== Plasma metabolome of allogeneic stem cell transplant recipients given azithromycin or placebo ==

Plasma was collected about three months after allogeneic hematopoietic stem cell transplantation for blood cancers from patients in a double-blind trial. They had been randomized to long-term azithromycin or placebo, originally to prevent lung complications. Azithromycin is a macrolide antibiotic that blocks bacterial protein synthesis and also has immunomodulatory effects. In that trial, azithromycin was associated with more frequent relapse of the malignancy.

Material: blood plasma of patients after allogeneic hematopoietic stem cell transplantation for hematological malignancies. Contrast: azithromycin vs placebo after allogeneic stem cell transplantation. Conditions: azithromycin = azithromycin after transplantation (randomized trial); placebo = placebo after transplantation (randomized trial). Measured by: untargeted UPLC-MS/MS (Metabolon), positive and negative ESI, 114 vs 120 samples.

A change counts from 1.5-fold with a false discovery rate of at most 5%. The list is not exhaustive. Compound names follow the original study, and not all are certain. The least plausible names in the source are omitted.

Of 861 compounds compared, none was higher and 1 lower in “azithromycin” than in “placebo”.

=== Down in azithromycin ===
Compound	Fold
Imidazolepropionic acid	1.6-fold

Imidazolepropionic acid is lower with azithromycin, though the difference is modest. It is made from histidine by gut bacteria rather than by human enzymes. Patients in both arms had a mix of diagnoses, graft-versus-host disease states and co-medications, which adds variation.